## 3-Hydroxycinnamic acid

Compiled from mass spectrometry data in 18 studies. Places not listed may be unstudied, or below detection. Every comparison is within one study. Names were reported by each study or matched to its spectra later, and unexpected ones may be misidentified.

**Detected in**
urine (Homo sapiens): 4 studies
feces (Homo sapiens): 3 studies
feces (Mus musculus): 3 studies
leaf (Amaranthus caudatus): 1 study
leaf (Amaranthus cruentus): 1 study
leaf (Amaranthus hypochondriacus): 1 study
rumen fluid (Bos taurus): 1 study
rumen fluid (Capra hircus): 1 study
feces (Felis catus): 1 study
whole plant (Lemna aequinoctialis): 1 study
colonic contents (Mus musculus): 1 study
colonic contents (Ovis aries): 1 study
feces (Taeniopygia guttata): 1 study

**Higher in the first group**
1 µM coronatine from day 0 vs untreated, harvested on day 32 — whole plants of Lemna paucicostata (Lemna aequinoctialis) grown in liquid half-strength MS medium — 1.6x (n=4)